Title: Metabolites detected in mid-maturity seeds of soybean cultivar Suinong14 at 85 days (negative-mode LC-MS)

Seeds of soybean (Glycine max) cultivar Suinong14 were sampled at mid-maturity, 85 days after sowing, while seed filling is still under way. Suinong14 is the recurrent parent of a chromosome segment substitution population derived from a cross with wild soybean. Metabolites were surveyed by untargeted reverse-phase LC-MS in negative mode.

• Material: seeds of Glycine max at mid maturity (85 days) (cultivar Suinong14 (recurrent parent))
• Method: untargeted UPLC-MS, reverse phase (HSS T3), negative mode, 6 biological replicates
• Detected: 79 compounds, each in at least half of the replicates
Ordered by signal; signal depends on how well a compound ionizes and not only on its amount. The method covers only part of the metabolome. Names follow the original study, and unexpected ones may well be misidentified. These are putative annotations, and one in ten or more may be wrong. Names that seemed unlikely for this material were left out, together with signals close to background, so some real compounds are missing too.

• Citric acid
• 9,10,13-TriHOME
• Malic acid
• Isocitric acid
• Azelaic acid
• Aconitic acid
• 9-HODE
• Soyasaponin II
• Succinic acid
• Aspartic acid
• Uridine
• Gluconic acid
• LPG 16:0
• Soyasaponin A1
• Abscisic acid
• 2-Isopropylmalic acid
• Glutamine
• LPA 18:2
• Malonic acid
• Guanosine
• LPI 18:1
• Soyacerebroside I
• Soyasaponin A3
• 3-Methyl-2-oxovaleric acid
• LPI 18:2
• 4-Hydroxycinnamic acid
• LPE 16:0
• Glyceric acid
• Leu-Asp
• Pantothenic acid
• 6''-O-Acetyldaidzin
• 12-OPDA
• Glutamic acid
• Asn-Ile
• Serine
• Citramalic acid
• Methionine
• N-Acetylglutamic acid
• Nicotinic acid
• Tryptophan
• Deoxyguanosine
• Glu-Val
• LPC 16:0
• GMP
• Asn-Leu
• Citrulline
• Lys-Ile
• UMP
• Orotic acid
• N2-Acetylornithine
• Glu-Ile
• Gln-Pro
• Gly-Ile
• Asn-Phe
• Methionine sulfoxide
• Glu-His
• His-Leu
• Gln-Leu
• Asn-Tyr
• Gln-Ile
• Gly-Phe
• LPE 18:0
• Ala-Asn
• Ile-Trp
• Glu-Glu
• Leu-Gln
• Glu-Ala
• Asp-Leu
• Gly-Tyr
• Arg-Leu
• N-Acetylglucosamine 6-phosphate
• Ala-Leu
• Gly-Lys
• Glycerol 3-phosphate
• Gly-Trp
• Lys-Phe
• Ala-Ala
• Pyridoxine
• Gln-Ala

Citric acid leads the list, followed by 9,10,13-TriHOME, malic and isocitric acids. Soyasaponins, abscisic acid and the acetylated isoflavone glucoside 6''-O-acetyldaidzin are detected, along with several lysophospholipids.